# PE 34:5

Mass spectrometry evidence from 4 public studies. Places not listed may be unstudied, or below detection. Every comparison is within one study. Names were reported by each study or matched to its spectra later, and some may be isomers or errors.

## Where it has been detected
- young adult (Caenorhabditis elegans) | 1 study
- alveolar macrophages (Mus musculus) | 1 study
- ovary (Mytilus edulis) | 1 study
- testis (Mytilus edulis) | 1 study
- ocean water column (microbial community) | 1 study